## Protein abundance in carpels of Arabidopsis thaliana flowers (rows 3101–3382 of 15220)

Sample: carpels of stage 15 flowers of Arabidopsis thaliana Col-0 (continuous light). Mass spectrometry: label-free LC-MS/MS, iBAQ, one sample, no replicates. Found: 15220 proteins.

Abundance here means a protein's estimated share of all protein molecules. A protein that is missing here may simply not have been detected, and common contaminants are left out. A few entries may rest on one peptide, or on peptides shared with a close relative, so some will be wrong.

| rank | gene | protein | amount (ppm) |
| --- | --- | --- | --- |
| 3101 | At1g51840 | Malectin-like domain-containing protein | 48 |
| 3102 | At1g60770 | Large ribosomal subunit protein mL101 (rPPR4) | 48 |
| 3103 | atpI | ATP synthase subunit a, chloroplastic | 48 |
| 3104 | At1g80500 | Trafficking protein particle complex subunit 2 | 48 |
| 3105 | IWS1 | Protein IWS1 homolog 1 | 48 |
| 3106 | GAUT9 | Probable galacturonosyltransferase 9 | 48 |
| 3107 | At1g14820 | AT1G14820 protein | 48 |
| 3108 | sks13 |  | 48 |
| 3109 | EXL6 | GDSL esterase/lipase EXL6 | 48 |
| 3110 | At2g06090 | S-protein homolog | 48 |
| 3111 | PCMP-H66 | Pentatricopeptide repeat-containing protein At2g15690, mitochondrial | 48 |
| 3112 | At4g13720 | Inosine triphosphate pyrophosphatase | 48 |
| 3113 | At1g26320 | Zinc-binding dehydrogenase family protein | 48 |
| 3114 | RHON1 | Rho-N domain-containing protein 1, chloroplastic | 48 |
| 3115 | SCPL34 | Serine carboxypeptidase-like 34 | 48 |
| 3116 | At4g28706 | PfkB-like carbohydrate kinase family protein | 48 |
| 3117 | CYB561A | Transmembrane ascorbate ferrireductase 1 | 48 |
| 3118 | URH2 | Probable uridine nucleosidase 2 | 48 |
| 3119 | At4g31140 | Glucan endo-1,3-beta-glucosidase 5 | 48 |
| 3120 | NUP58 | Nuclear pore complex protein NUP58 | 48 |
| 3121 | RBSK | Ribokinase | 48 |
| 3122 | UNE15 |  | 48 |
| 3123 | At1g30470 | SIT4 phosphatase-associated family protein | 48 |
| 3124 | At4g12130 | Putative transferase At4g12130, mitochondrial | 48 |
| 3125 | PBE2 | Proteasome subunit beta type-5-B | 48 |
| 3126 | FLN2 | Fructokinase-like 2, chloroplastic | 48 |
| 3127 | PSP | Phosphoserine phosphatase, chloroplastic | 48 |
| 3128 | At2g21590 | Probable glucose-1-phosphate adenylyltransferase large subunit, chloroplastic | 47 |
| 3129 | PGLP2 | Phosphoglycolate phosphatase 2 | 47 |
| 3130 | PCNA2 | Proliferating cell nuclear antigen 2 | 47 |
| 3131 | ZEU1 | Thymidylate kinase | 47 |
| 3132 | At3g55605 | At3g55605 | 47 |
| 3133 | ACT4 | Actin-4 | 47 |
| 3134 | At1g15200 | Pinin/SDK/MemA protein domain-containing protein | 47 |
| 3135 | BSK2 | Serine/threonine-protein kinase BSK2 | 47 |
| 3136 | AT3G17150 |  | 47 |
| 3137 | At3g50520 | Phosphoglycerate mutase-like protein 4 | 47 |
| 3138 | RH14 | DEAD-box ATP-dependent RNA helicase 14 | 47 |
| 3139 | ICR2 | Interactor of constitutive active ROPs 2, chloroplastic | 47 |
| 3140 | At1g16860 | Uncharacterized membrane protein At1g16860 | 47 |
| 3141 | At1g47820 | (thale cress) hypothetical protein | 47 |
| 3142 | AT5G46950 |  | 47 |
| 3143 | TPK1 | Thiamine pyrophosphokinase 1 | 47 |
| 3144 | APY2 | Apyrase 2 | 47 |
| 3145 | EIF(ISO)4G2 | Eukaryotic translation initiation factor isoform 4G-2 | 47 |
| 3146 | RRP41 | Exosome complex component RRP41 homolog | 47 |
| 3147 | TRX5 | Thioredoxin H5 | 47 |
| 3148 | AT5G08570 |  | 47 |
| 3149 | At4g29670 | Thioredoxin-like 2-2, chloroplastic | 47 |
| 3150 | NCBP | Eukaryotic translation initiation factor NCBP | 47 |
| 3151 | FAP3 | Fatty-acid-binding protein 3, chloroplastic | 47 |
| 3152 | VHA-a2 | V-type proton ATPase subunit a2 | 47 |
| 3153 | At2g47850 | Zinc finger CCCH domain-containing protein 32 | 47 |
| 3154 | SMT3 | 24-methylenesterol C-methyltransferase 3 | 47 |
| 3155 | At3g62010 | Metal ion-binding protein | 47 |
| 3156 | At1g60080 | Ribosomal RNA-processing protein 43 | 47 |
| 3157 | LCR17 | Defensin-like protein 151 | 47 |
| 3158 | BCA3 | Beta carbonic anhydrase 3 | 47 |
| 3159 | At3g21215 | RRM domain-containing protein | 47 |
| 3160 | PRDA1 | Protein PEP-RELATED DEVELOPMENT ARRESTED 1, chloroplastic | 47 |
| 3161 | KOR | Endoglucanase 25 | 47 |
| 3162 | XTH6 | Probable xyloglucan endotransglucosylase/hydrolase protein 6 | 47 |
| 3163 | At4g28300 | Formin-like protein (DUF1421) | 47 |
| 3164 | CSN2 | COP9 signalosome complex subunit 2 | 47 |
| 3165 | AT1G32280 |  | 47 |
| 3166 | AAPT2 | Choline/ethanolaminephosphotransferase 2 | 47 |
| 3167 | ABCB2 | ABC transporter B family member 2 | 47 |
| 3168 | RABG3C | Ras-related protein RABG3c | 47 |
| 3169 | GPX8 | Probable glutathione peroxidase 8 | 47 |
| 3170 | At5g50840 | Alpha-taxilin-like protein | 47 |
| 3171 | PUX4 | Plant UBX domain-containing protein 4 | 47 |
| 3172 | RNS1 | Ribonuclease 1 | 47 |
| 3173 | EBM | Mannosylglycoprotein endo-beta-mannosidase | 47 |
| 3174 | AKHSDH2 | Bifunctional aspartokinase/homoserine dehydrogenase 2, chloroplastic | 47 |
| 3175 | RNP1 | Heterogeneous nuclear ribonucleoprotein 1 | 47 |
| 3176 | THIC | Phosphomethylpyrimidine synthase, chloroplastic | 47 |
| 3177 | MIA40 | Mitochondrial intermembrane space import and assembly protein 40 homolog | 46 |
| 3178 | AGAL2 | Alpha-galactosidase 2 | 46 |
| 3179 | PDS | 15-cis-phytoene desaturase, chloroplastic/chromoplastic | 46 |
| 3180 | AT5G22460 |  | 46 |
| 3181 | At2g16630 | Uncharacterized protein At2g16630 | 46 |
| 3182 | MOCS3 | Adenylyltransferase and sulfurtransferase MOCS3 | 46 |
| 3183 | At2g20940 | DUF1279 domain-containing protein | 46 |
| 3184 | XRN3 | 5'-3' exoribonuclease 3 | 46 |
| 3185 | SGS3 | Protein SUPPRESSOR OF GENE SILENCING 3 | 46 |
| 3186 | At1g05720 | Selenoprotein F | 46 |
| 3187 | OTU5 | OVARIAN TUMOR DOMAIN-containing deubiquitinating enzyme 5 | 46 |
| 3188 | At4g00560 | NAD(P)-binding Rossmann-fold superfamily protein | 46 |
| 3189 | At1g28306 | S-protein homolog | 46 |
| 3190 | At5g45910 | GDSL esterase/lipase At5g45910 | 46 |
| 3191 | At1g69030 | BSD domain-containing protein | 46 |
| 3192 | At2g02570 | Nucleic acid binding/RNA binding protein | 46 |
| 3193 | INVB | Probable alkaline/neutral invertase B | 46 |
| 3194 | At2g35450 | Uncharacterized protein At2g35450 | 46 |
| 3195 | At1g10640 | Polygalacturonase | 46 |
| 3196 | At4g25730 | Putative rRNA methyltransferase | 46 |
| 3197 | At2g35615 | Probable aspartic protease At2g35615 | 46 |
| 3198 | AIG2C | Protein AIG2 C | 46 |
| 3199 | At3g30841 | Metalloenzyme domain-containing protein | 46 |
| 3200 | At5g19860 | Uncharacterized protein | 46 |
| 3201 | At1g08160 | Uncharacterized protein At1g08160 | 46 |
| 3202 | NAT6 | Nucleobase-ascorbate transporter 6 | 46 |
| 3203 | SRK2G | Serine/threonine-protein kinase SRK2G | 46 |
| 3204 | At2g24580 | Probable sarcosine oxidase | 46 |
| 3205 | STR9 | Rhodanese-like domain-containing protein 9, chloroplastic | 46 |
| 3206 | NRPA2 | DNA-directed RNA polymerase I subunit 2 | 46 |
| 3207 | At5g12940 | Leucine-rich repeat-containing N-terminal plant-type domain-containing protein | 46 |
| 3208 | KAT1 | 3-ketoacyl-CoA thiolase 1, peroxisomal | 46 |
| 3209 | CAD1 | Probable cinnamyl alcohol dehydrogenase 1 | 46 |
| 3210 | FAH2 | Dihydroceramide fatty acyl 2-hydroxylase FAH2 | 46 |
| 3211 | RP1 | Pyruvate, phosphate dikinase regulatory protein 1, chloroplastic | 46 |
| 3212 | AK1 | Aspartokinase 1, chloroplastic | 46 |
| 3213 | PXG7 | Probable peroxygenase 7 | 46 |
| 3214 | PKL | CHD3-type chromatin-remodeling factor PICKLE | 46 |
| 3215 | SWO1 | Protein SWOLLEN 1 | 46 |
| 3216 | At5g48220 | indole-3-glycerol-phosphate synthase | 46 |
| 3217 | ACLA-2 | ATP-citrate synthase alpha chain protein 2 | 46 |
| 3218 | AT4G30996 |  | 46 |
| 3219 | MGL | Methionine gamma-lyase | 46 |
| 3220 | PABN2 | Polyadenylate-binding protein 2 | 46 |
| 3221 | AAE7 | Acetate/butyrate--CoA ligase AAE7, peroxisomal | 46 |
| 3222 | RPL10A | Large ribosomal subunit protein uL16z | 46 |
| 3223 | At2g18900 | Uncharacterized protein At2g18900 | 46 |
| 3224 | FKBP19 | Peptidyl-prolyl cis-trans isomerase FKBP19, chloroplastic | 46 |
| 3225 | At1g12570 | At1g12570 | 45 |
| 3226 | At3g19340 | Aminopeptidase (DUF3754) | 45 |
| 3227 | UGT89B1 | Flavonol 3-O-glucosyltransferase UGT89B1 | 45 |
| 3228 | FOLD1 | Bifunctional protein FolD 1, mitochondrial | 45 |
| 3229 | At5g16040 | At5g16040 | 45 |
| 3230 | At1g14345 | NAD(P)-linked oxidoreductase superfamily protein | 45 |
| 3231 | RFC5 | Replication factor C subunit 5 | 45 |
| 3232 | At4g11175 | Translation initiation factor IF-1, chloroplastic | 45 |
| 3233 | GLYK | D-glycerate 3-kinase, chloroplastic | 45 |
| 3234 | At3g62820 | Pectinesterase inhibitor domain-containing protein | 45 |
| 3235 | 4CLL5 | Peroxisomal OPC-8:0-CoA ligase 1 | 45 |
| 3236 | PUMPKIN | Uridylate kinase PUMPKIN, chloroplastic | 45 |
| 3237 | TOC132 | Translocase of chloroplast 132, chloroplastic | 45 |
| 3238 | CHR11 | ISWI chromatin-remodeling complex ATPase CHR11 | 45 |
| 3239 | GGPPS1 | Heterodimeric geranylgeranyl pyrophosphate synthase large subunit 1, chloroplastic | 45 |
| 3240 | At2g01630 | Glucan endo-1,3-beta-glucosidase 3 | 45 |
| 3241 | At4g10050 | Protein phosphatase methylesterase 1 | 45 |
| 3242 | At1g27530 | Ubiquitin-fold modifier-conjugating enzyme 1 | 45 |
| 3243 | HMGB7 | High mobility group B protein 7 | 45 |
| 3244 | At1g78040 | Pollen Ole e 1 allergen and extensin family protein | 45 |
| 3245 | AT3G61980 |  | 45 |
| 3246 | SG1 | protein SLOW GREEN 1, chloroplastic | 45 |
| 3247 | At1g29320 | At1g29320 | 45 |
| 3248 | NRPA1 | DNA-directed RNA polymerase I subunit 1 | 45 |
| 3249 | At2g43590 | Endochitinase At2g43590 | 45 |
| 3250 | BON2 | Protein BONZAI 2 | 45 |
| 3251 | SAD2 | Importin beta-like SAD2 | 45 |
| 3252 | PUX8 | Plant UBX domain-containing protein 8 | 45 |
| 3253 | AT3G01740 |  | 45 |
| 3254 | CBSCBSPB3 | CBS domain-containing protein CBSCBSPB3 | 45 |
| 3255 | At2g32240 | At2g32240/F22D22.1 | 45 |
| 3256 | At1g26750 | Small ribosomal subunit protein mS23 | 45 |
| 3257 | APPB1 |  | 45 |
| 3258 | At3g45770 | Enoyl-[acyl-carrier-protein] reductase, mitochondrial | 45 |
| 3259 | At2g34970 | Translation initiation factor eIF2B subunit epsilon | 45 |
| 3260 | ATTI2 | Defensin-like protein 193 | 45 |
| 3261 | At2g40730 | CTEXP | 45 |
| 3262 | IBR3 | Probable acyl-CoA dehydrogenase IBR3 | 45 |
| 3263 | BGAL13 | Beta-galactosidase 13 | 45 |
| 3264 | At3g26380 | Alpha-galactosidase | 45 |
| 3265 | IMP4 |  | 45 |
| 3266 | At5g11890 | EMB3135 | 45 |
| 3267 | CSN6A | COP9 signalosome complex subunit 6a | 45 |
| 3268 | EXPA13 | Expansin-A13 | 45 |
| 3269 | SDC | Serine decarboxylase | 44 |
| 3270 | CB5-A | Cytochrome b5 isoform A | 44 |
| 3271 | MRPL11 |  | 44 |
| 3272 | RFS2 | Probable galactinol--sucrose galactosyltransferase 2 | 44 |
| 3273 | At4g38370 | Phosphoglycerate mutase family protein | 44 |
| 3274 | COX1 | Cytochrome c oxidase subunit 1 | 44 |
| 3275 | EXO84B | Exocyst complex component EXO84B | 44 |
| 3276 | TMK3 | Receptor-like kinase TMK3 | 44 |
| 3277 | ADF7 | Actin-depolymerizing factor 7 | 44 |
| 3278 | RGTA1 | Geranylgeranyl transferase type-2 subunit alpha 1 | 44 |
| 3279 | GHS1 |  | 44 |
| 3280 | AT5G55210 |  | 44 |
| 3281 | RH35 | DEAD-box ATP-dependent RNA helicase 35 | 44 |
| 3282 | At2g14378 | Prolamin-like domain-containing protein | 44 |
| 3283 | BSK1 | Serine/threonine-protein kinase BSK1 | 44 |
| 3284 | EMB1796 | Pentatricopeptide repeat-containing protein At3g49240, mitochondrial | 44 |
| 3285 | RBP47C | Polyadenylate-binding protein RBP47C | 44 |
| 3286 | MSI3 | WD-40 repeat-containing protein MSI3 | 44 |
| 3287 | FDC2 | Ferredoxin C 2, chloroplastic | 44 |
| 3288 | TFIIB1 | Transcription initiation factor IIB-1 | 44 |
| 3289 | GGT3 | Glutathione hydrolase 3 | 44 |
| 3290 | At3g05760 | AT3g05760/F10A16_5 | 44 |
| 3291 | I-2 | Protein phosphatase inhibitor 2 | 44 |
| 3292 | FYPP1 | Phytochrome-associated serine/threonine-protein phosphatase 1 | 44 |
| 3293 | CDKF-1 | Cyclin-dependent kinase F-1 | 44 |
| 3294 | SEH1 | Protein SEH1 | 44 |
| 3295 | UGT78D2 | Flavonol 3-O-glucosyltransferase | 44 |
| 3296 | At2g03640 | At2g03640 | 44 |
| 3297 | CSN8 | COP9 signalosome complex subunit 8 | 44 |
| 3298 | At2g25270 | Uncharacterized protein At2g25270 | 44 |
| 3299 | GGR | Heterodimeric geranylgeranyl pyrophosphate synthase small subunit, chloroplastic | 44 |
| 3300 | TRPA1 | Tryptophan synthase alpha chain | 44 |
| 3301 | AAK6 | Adenylate kinase isoenzyme 6 homolog | 44 |
| 3302 | At5g15810 | tRNA (guanine(26)-N(2))-dimethyltransferase 1 | 44 |
| 3303 | RPS16-2 | Small ribosomal subunit protein bS16m/bS16c | 44 |
| 3304 | EXPB3 | Expansin-B3 | 44 |
| 3305 | AT3G52660 |  | 44 |
| 3306 | PDP3 | PWWP domain-containing protein 3 | 44 |
| 3307 | HISN1A | ATP phosphoribosyltransferase 1, chloroplastic | 44 |
| 3308 | CP2 | 2-oxoglutarate and iron-dependent oxygenase domain-containing protein CP2 | 44 |
| 3309 | AHL9 | AT-hook motif nuclear-localized protein 9 | 44 |
| 3310 | CpNIFS3 | Probable L-cysteine desulfhydrase, chloroplastic | 44 |
| 3311 | ETFQO | Electron transfer flavoprotein-ubiquinone oxidoreductase, mitochondrial | 44 |
| 3312 | 4CLL7 | 4-coumarate--CoA ligase-like 7 | 44 |
| 3313 | At1g73940 | (thale cress) hypothetical protein | 44 |
| 3314 | RH52 | DEAD-box ATP-dependent RNA helicase 52 | 44 |
| 3315 | At3g51010 | (thale cress) hypothetical protein | 44 |
| 3316 | RABB1B | Ras-related protein RABB1b | 44 |
| 3317 | At1g52510 | (thale cress) hypothetical protein | 44 |
| 3318 | At2g15860 | DUF7798 domain-containing protein | 44 |
| 3319 | DCI1 | Delta(3,5)-Delta(2,4)-dienoyl-CoA isomerase, peroxisomal | 44 |
| 3320 | At1g70650 | Uncharacterized protein | 44 |
| 3321 | PPD5 | PsbP domain-containing protein 5, chloroplastic | 43 |
| 3322 | RFC3 | Replication factor C subunit 3 | 43 |
| 3323 | At5g63670 | Transcription elongation factor SPT4 homolog 2 | 43 |
| 3324 | At1g55090 | Glutamine-dependent NAD(+) synthetase | 43 |
| 3325 | ABCI7 | Protein ABCI7, chloroplastic | 43 |
| 3326 | MTP1 | Metal tolerance protein 1 | 43 |
| 3327 | DEX1 | Protein DEFECTIVE IN EXINE FORMATION 1 | 43 |
| 3328 | PVA21 | Vesicle-associated protein 2-1 | 43 |
| 3329 | EXPA15 | Expansin-A15 | 43 |
| 3330 | AT5G39600 |  | 43 |
| 3331 | S-ACP-DES5 | Stearoyl-[acyl-carrier-protein] 9-desaturase 5, chloroplastic | 43 |
| 3332 | ATRPAC42 |  | 43 |
| 3333 | At1g13730 | At1g13730 | 43 |
| 3334 | RH40 | DEAD-box ATP-dependent RNA helicase 40 | 43 |
| 3335 | AT5G03880 |  | 43 |
| 3336 | CJD1 | Protein CHLOROPLAST J-LIKE DOMAIN 1, chloroplastic | 43 |
| 3337 | PFD5 | Prefoldin subunit 5 | 43 |
| 3338 | NMT1 | Phosphoethanolamine N-methyltransferase 1 | 43 |
| 3339 | At3g12370 | Large ribosomal subunit protein uL10c | 43 |
| 3340 | PER31 | Peroxidase 31 | 43 |
| 3341 | USP | UDP-sugar pyrophosphorylase | 43 |
| 3342 | AT3G58110 |  | 43 |
| 3343 | At5g58100 | Transmembrane protein | 43 |
| 3344 | At4g02370 | AT4g02370 protein | 43 |
| 3345 | HOL1 | Thiocyanate methyltransferase 1 | 43 |
| 3346 | PFD6 | Prefoldin subunit 6 | 43 |
| 3347 | MCCA | Methylcrotonoyl-CoA carboxylase subunit alpha, mitochondrial | 43 |
| 3348 | FAX1 | Protein FATTY ACID EXPORT 1, chloroplastic | 43 |
| 3349 | GBF1 | G-box-binding factor 1 | 43 |
| 3350 | PAE12 | Pectin acetylesterase 12 | 43 |
| 3351 | OVA3 | Glutamate--tRNA ligase, chloroplastic/mitochondrial | 43 |
| 3352 | FAO3 | Long-chain-alcohol oxidase FAO3 | 43 |
| 3353 | GRP23 | Pentatricopeptide repeat-containing protein At1g10270 | 43 |
| 3354 | SSL7 | Protein STRICTOSIDINE SYNTHASE-LIKE 7 | 43 |
| 3355 | VPS51 | Vacuolar protein sorting-associated protein 51 homolog | 43 |
| 3356 | At3g28720 | (thale cress) hypothetical protein | 43 |
| 3357 | GSNAP | Gamma-soluble NSF attachment protein | 43 |
| 3358 | At4g31460 | Large ribosomal subunit protein bL28m | 43 |
| 3359 | At3g08680 | Probable inactive receptor kinase At3g08680 | 43 |
| 3360 | SCPL11 | Serine carboxypeptidase-like 11 | 43 |
| 3361 | MIRO2 | Mitochondrial Rho GTPase 2 | 43 |
| 3362 | At2g35790 | (thale cress) hypothetical protein | 43 |
| 3363 | SAT5 | Serine acetyltransferase 5 | 43 |
| 3364 | SAL3 | Probable 3'(2'),5'-bisphosphate nucleotidase 3 | 43 |
| 3365 | PLT5 | Polyol transporter 5 | 43 |
| 3366 | PBC2 | Proteasome subunit beta type-3-B | 43 |
| 3367 | ECA4 | Calcium-transporting ATPase 4, endoplasmic reticulum-type | 43 |
| 3368 | HAM1 | Histone acetyltransferase of the MYST family 1 | 43 |
| 3369 | TIM10 | Mitochondrial import inner membrane translocase subunit TIM10 | 43 |
| 3370 | TIC55 | Protein TIC 55, chloroplastic | 43 |
| 3371 | At5g10460 | At5g10460 | 43 |
| 3372 | SR30 | Serine/arginine-rich splicing factor SR30 | 43 |
| 3373 | APC1 | Calcium-dependent mitochondrial ATP-magnesium/phosphate carrier protein 1 | 42 |
| 3374 | At5g46620 | (thale cress) hypothetical protein | 42 |
| 3375 | At5g23575 | Uncharacterized protein At5g23575 | 42 |
| 3376 | At5g49980 | Transport inhibitor response 1-like protein | 42 |
| 3377 | At4g27640 | AT4G27640 protein | 42 |
| 3378 | CKL2 | Casein kinase 1-like protein 2 | 42 |
| 3379 | EBP2 | Probable rRNA-processing protein EBP2 homolog | 42 |
| 3380 | At1g71691 | GDSL esterase/lipase At1g71691 | 42 |
| 3381 | AT3G59820 |  | 42 |
| 3382 | At1g21630 | Calcium-binding EF hand family protein | 42 |